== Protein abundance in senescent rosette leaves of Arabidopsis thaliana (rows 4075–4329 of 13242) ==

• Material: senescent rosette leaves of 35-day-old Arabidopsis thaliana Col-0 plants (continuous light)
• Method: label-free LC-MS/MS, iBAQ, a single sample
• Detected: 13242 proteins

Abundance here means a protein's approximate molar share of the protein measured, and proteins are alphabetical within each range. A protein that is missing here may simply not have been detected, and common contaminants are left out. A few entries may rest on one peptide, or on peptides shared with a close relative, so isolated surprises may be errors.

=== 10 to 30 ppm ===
• AAO2, Indole-3-acetaldehyde oxidase
• AAO3, Abscisic-aldehyde oxidase
• ABC1, Protein ABC transporter 1, mitochondrial
• AIH, Agmatine deiminase
• AL7, PHD finger protein ALFIN-LIKE 7
• ALIS1, ALA-interacting subunit 1
• ALIS3, ALA-interacting subunit 3
• AP3M, AP-3 complex subunit mu
• APA3, Aspartic proteinase A3
• ARL8C, ADP-ribosylation factor-like protein 8c
• At1g03350, BSD domain-containing protein
• At1g04290, (thale cress) hypothetical protein
• At1g06840, Probable LRR receptor-like serine/threonine-protein kinase At1g06840
• At1g07360, Zinc finger CCCH domain-containing protein 4
• At1g07700, Thioredoxin-like 4, chloroplastic
• At1g09500, AT1G09500 protein
• At1g09920, TRAF-type domain-containing protein
• At1g10580, Pre-mRNA-processing factor 17
• At1g14010, Transmembrane emp24 domain-containing protein p24delta7
• At1g18980, Germin-like protein subfamily T member 2
• At1g21000, (thale cress) hypothetical protein
• At1g31020, Thioredoxin O2, mitochondrial
• At1g33040, Nascent polypeptide-associated complex subunit alpha-like protein 5
• AT1G48860
• At1g50570, At1g50570
• At1g51410, NAD-dependent epimerase/dehydratase domain-containing protein
• At1g54790, GDSL esterase/lipase At1g54790
• At1g56440, TPR5
• At1g69250, Uncharacterized protein
• At1g72170, MICOS complex subunit Mic10
• At1g77480, Aspartic proteinase Asp1
• At1g80160, GLYI7
• At2g01410, NHL domain-containing protein
• At2g16460, Uncharacterized protein
• At2g31060, Putative GTP-binding protein
• At2g32500, At2g32500
• At2g33255, Haloacid dehalogenase-like hydrolase domain-containing protein At2g33255
• At2g35605, (thale cress) hypothetical protein
• At2g38790, Uncharacterized protein At2g38790
• At2g39400, Serine aminopeptidase S33 domain-containing protein
• At2g39630, Nucleotide-diphospho-sugar transferases superfamily protein
• At2g39795, Uncharacterized protein At2g39795, mitochondrial
• At2g40980, At2g40980
• At2g44870, Expressed protein
• At2g46140, Desiccation-related protein At2g46140
• At3g03330, AT3g03330/T21P5_25
• At3g07180, GPI transamidase component PIG-S-like protein
• At3g07670, Rubisco methyltransferase family protein
• At3g19950, E3 ubiquitin-protein ligase RING1-like
• At3g22560, Acyl-CoA N-acyltransferases (NAT) superfamily protein
• At3g24570, Peroxisomal membrane 22 kDa (Mpv17/PMP22) family protein
• At3g25680, SLH domain protein
• At3g26700, non-specific serine/threonine protein kinase
• At3g44190, FAD/NAD(P)-binding oxidoreductase family protein
• At3g46100, Histidine--tRNA ligase, chloroplastic/mitochondrial
• AT3G49800
• At3g51250, Senescence/dehydration-associated protein At3g51250
• AT3G51610
• At3g56130, Lipoyl-binding domain-containing protein
• At3g56290, GATA-type transcription activator N-terminal domain-containing protein
• At3g57990, Uncharacterized protein
• At3g61080, Protein-ribulosamine 3-kinase, chloroplastic
• At4g01650, Polyketide cyclase / dehydrase and lipid transport protein
• At4g08350, Putative transcription elongation factor SPT5 homolog 1
• At4g12340, AT4g12340/T4C9_180
• At4g15630, CASP-like protein 1E1
• AT4G16200
• At4g17650, (thale cress) hypothetical protein
• At4g21110, AT4g21110/F7J7_50
• At4g26480, KH domain-containing protein At4g26480
• At4g28780, GDSL esterase/lipase At4g28780
• At4g31810, Small ribosomal subunit protein mS47
• At4g35785, RNA-binding (RRM/RBD/RNP motifs) family protein
• At4g36500, (thale cress) hypothetical protein
• At4g38020, At4g38020
• At4g39820, Uncharacterized protein At4g39820
• At5g03700, PAN domain-containing protein At5g03700
• At5g05670, Signal recognition particle receptor subunit beta
• AT5G06260
• AT5G08450
• At5g13720, Uncharacterized protein At5g13720
• At5g15270, RNA-binding KH domain-containing protein
• At5g16120, Serine aminopeptidase S33 domain-containing protein
• AT5G17070
• At5g17390, (thale cress) hypothetical protein
• At5g20140, (thale cress) hypothetical protein
• AT5G23200
• At5g23390, AT5g23390/T32G24_2
• At5g24810, ABC1 family protein
• At5g25770, Alpha/beta-Hydrolases superfamily protein
• At5g39590, (thale cress) hypothetical protein
• AT5G42090
• At5g42470, BRISC and BRCA1-A complex member 2
• At5g42770, (thale cress) hypothetical protein
• At5g49540, ER membrane protein complex subunit 6
• At5g51010, Rubredoxin-like superfamily protein
• At5g51880, Fe2OG dioxygenase domain-containing protein
• At5g52410, Oxidoreductase/transition metal ion-binding protein
• At5g52970, Thylakoid lumenal 15.0 kDa protein 2, chloroplastic
• At5g53620, DUF7725 domain-containing protein
• At5g53860, Uncharacterized protein At5g53860
• At5g55050, GDSL esterase/lipase At5g55050
• At5g55860, WEB family protein At5g55860
• At5g58005, Cytochrome c oxidase, subunit Vib family protein
• At5g58100, Transmembrane protein
• At5g58770, Dehydrodolichyl diphosphate synthase 2
• At5g58950, At5g58950
• AT5G59840
• At5g64500, Probable sphingolipid transporter spinster homolog 2
• ATE1
• BBD1, Bifunctional nuclease 1
• BCHC2, BEACH domain-containing protein C2
• BGLU21, Beta-glucosidase 21
• BIG, Auxin transport protein BIG
• BIR2, Inactive LRR receptor-like serine/threonine-protein kinase BIR2
• BSK5, Serine/threonine-protein kinase BSK5
• CAMTA5, Calmodulin-binding transcription activator 5
• CBSX1, CBS domain-containing protein CBSX1, chloroplastic
• ChlADR2, NADPH-dependent aldehyde reductase 2, chloroplastic
• CKX4, Cytokinin dehydrogenase 4
• CLPS3, Protein CLP1 homolog
• CML10, Calmodulin-like protein 10
• CML14, Probable calcium-binding protein CML14
• COG4, Conserved oligomeric Golgi complex subunit 4
• CPK32, Calcium-dependent protein kinase 32
• CpNIFS3, Probable L-cysteine desulfhydrase, chloroplastic
• CUL3A, Cullin-3A
• CYP40, Peptidyl-prolyl cis-trans isomerase CYP40
• CYP81F1, Cytochrome P450 81F1
• CYP97C1, Carotene epsilon-monooxygenase, chloroplastic
• DAD1, Dolichyl-diphosphooligosaccharide--protein glycosyltransferase subunit DAD1
• DEK1, DEK domain-containing chromatin-associated protein 1
• DEX1, Protein DEFECTIVE IN EXINE FORMATION 1
• DMP2, Protein DMP2
• DRT101, Phosphoacetylglucosamine mutase
• EXL3, Protein EXORDIUM-like 3
• EXPB3, Expansin-B3
• FHIT, Bifunctional bis(5'-adenosyl)-triphosphatase/adenylylsulfatase FHIT
• FIP37, FKBP12-interacting protein of 37 kDa
• FLAP1, FLUCTUATING-LIGHT-ACCLIMATION protein 1, chloroplastic
• GLO3, Peroxisomal (S)-2-hydroxyacid oxidase GLO3
• GPA1, Guanine nucleotide-binding protein alpha-1 subunit
• GYRA, DNA gyrase subunit A, chloroplastic/mitochondrial
• HCF101, Fe-S cluster assembly factor HCF101, chloroplastic
• HCF173, Protein HIGH CHLOROPHYLL FLUORESCENCE PHENOTYPE 173, chloroplastic
• HDA19, Histone deacetylase 19
• HDT2, Histone deacetylase HDT2
• HEN2, DExH-box ATP-dependent RNA helicase DExH10
• HIPP07, Heavy metal-associated isoprenylated plant protein 7
• HY2, Phytochromobilin:ferredoxin oxidoreductase, chloroplastic
• IF3-4, Translation initiation factor IF3-4, chloroplastic
• IMP1B, Mitochondrial ATP-independent inner membrane protease subunit 2
• IPI:F1
• IPK, Isopentenyl phosphate kinase
• IPK2a, Inositol polyphosphate multikinase alpha
• IPP2, Isopentenyl-diphosphate Delta-isomerase II, chloroplastic
• KINB2, SNF1-related protein kinase regulatory subunit beta-2
• KLCR1, Protein KINESIN LIGHT CHAIN-RELATED 1
• KMS1, Vacuole membrane protein KMS1
• LIS, U4/U6 small nuclear ribonucleoprotein PRP4-like protein
• MAN2, Mannan endo-1,4-beta-mannosidase 2
• MAP1D, Methionine aminopeptidase 1D, chloroplastic/mitochondrial
• MBF1B, Multiprotein-bridging factor 1b
• MEFG2, Elongation factor G-2, mitochondrial
• MFL1, Protein MITOFERRINLIKE 1, chloroplastic
• MIRO2, Mitochondrial Rho GTPase 2
• MNS1, Mannosyl-oligosaccharide 1,2-alpha-mannosidase MNS1
• MPK12, Mitogen-activated protein kinase 12
• MS3, 5-methyltetrahydropteroyltriglutamate--homocysteine methyltransferase 3, chloroplastic
• MSI2, WD-40 repeat-containing protein MSI2
• NAT3, Nucleobase-ascorbate transporter 3
• ndhN, NAD(P)H-quinone oxidoreductase subunit N, chloroplastic
• NRPB11, DNA-directed RNA polymerases II, IV and V subunit 11
• NSI, GCN5-related N-acetyltransferase 2, chloroplastic
• NTL9, Protein NTM1-like 9
• NUDT24, Nudix hydrolase 24, chloroplastic
• PAD4, Lipase-like PAD4
• PBC2, Proteasome subunit beta type-3-B
• PBL11, Probable serine/threonine-protein kinase PBL11
• PCMP-E3, Putative pentatricopeptide repeat-containing protein At1g03510
• PDF1, Protodermal factor 1
• PDR2, Probable manganese-transporting ATPase PDR2
• PEP, RNA-binding KH domain-containing protein PEPPER
• PER41, Peroxidase 41
• PFD1, Prefoldin subunit 1
• PFK2, ATP-dependent 6-phosphofructokinase 2
• PHOX4, Protein PHOX4
• PIRL4, Plant intracellular Ras-group-related LRR protein 4
• PLC1, Phosphoinositide phospholipase C 1
• PNSL2, Photosynthetic NDH subunit of lumenal location 2, chloroplastic
• PNSL3, Photosynthetic NDH subunit of lumenal location 3, chloroplastic
• PORB, Protochlorophyllide reductase B, chloroplastic
• POT13, Potassium transporter 13
• PP2A5, Serine/threonine-protein phosphatase PP2A-5 catalytic subunit
• PRA1B4, PRA1 family protein B4
• PRA1D, PRA1 family protein D
• PSRP5, Large ribosomal subunit protein cL37
• PUB25, U-box domain-containing protein 25
• PUX7, Plant UBX domain-containing protein 7
• RAR1, Cysteine and histidine-rich domain-containing protein RAR1
• REP, Rab escort protein 1
• RIBA2, Monofunctional riboflavin biosynthesis protein RIBA 2, chloroplastic
• RICE2, Protein RISC-INTERACTING CLEARING 3'-5' EXORIBONUCLEASE 2
• RMD5, Protein RMD5 homolog
• RPL27AC, Large ribosomal subunit protein uL15x
• RPN9A, 26S proteasome non-ATPase regulatory subunit 13 homolog A
• rpoA, DNA-directed RNA polymerase subunit alpha
• rps14, Small ribosomal subunit protein uS14c
• RPS20, Small ribosomal subunit protein bS20c
• RSZ22A, Serine/arginine-rich splicing factor RSZ22A
• RTM1, Protein RESTRICTED TEV MOVEMENT 1
• RTM2, Protein RESTRICTED TEV MOVEMENT 2
• RTNLB5, Reticulon-like protein B5
• SAC8, Phosphoinositide phosphatase SAC8
• SAC9, Probable phosphoinositide phosphatase SAC9
• SAT5, Serine acetyltransferase 5
• SBTI1.1, Subtilisin-like protease SBT1.1
• SCD2, Coiled-coil domain-containing protein SCD2
• SCPL45, Serine carboxypeptidase-like 45
• SEC1A, Berberine bridge enzyme-like 1
• SEC23A, Protein transport protein SEC23 A
• SMD1A, Small nuclear ribonucleoprotein SmD1a
• SNF4, Sucrose nonfermenting 4-like protein
• SRK2B, Serine/threonine-protein kinase SRK2B
• SRK2D, Serine/threonine-protein kinase SRK2D
• STY17, Serine/threonine-protein kinase STY17
• SUS3, Sucrose synthase 3
• SYP21, Syntaxin-21
• SYP43, Syntaxin-43
• SYTF
• TBL37, Protein trichome birefringence-like 37
• TBL41, Protein trichome birefringence-like 41
• TFCA, Tubulin-folding cofactor A
• TIM8, Mitochondrial import inner membrane translocase subunit TIM8
• TIP41L, TIP41-like protein
• TMK3, Receptor-like kinase TMK3
• TOM20-3, Mitochondrial import receptor subunit TOM20-3
• TOM20-4, Mitochondrial import receptor subunit TOM20-4
• TRI, Tropinone reductase homolog At2g29330
• TRO, Protein TRAUCO
• TRS120, Trafficking protein particle complex II-specific subunit 120 homolog
• U2AF65B, Splicing factor U2af large subunit B
• U2B'', U2 small nuclear ribonucleoprotein B''
• UBC3, Ubiquitin-conjugating enzyme E2 3
• UBC32, Ubiquitin-conjugating enzyme E2 32
• UXS5, UDP-glucuronic acid decarboxylase 5
• VIP2, Inositol hexakisphosphate and diphosphoinositol-pentakisphosphate kinase VIP2
• VPS39, Vacuolar sorting protein 39
• VPS51, Vacuolar protein sorting-associated protein 51 homolog
• VPS52, Vacuolar protein sorting-associated protein 52 A
• WHY1, Single-stranded DNA-binding protein WHY1, chloroplastic
• WNK4, Probable serine/threonine-protein kinase WNK4
• WRKY1, WRKY transcription factor 1
• WRKY75, Probable WRKY transcription factor 75
• XGD1, Xylogalacturonan beta-1,3-xylosyltransferase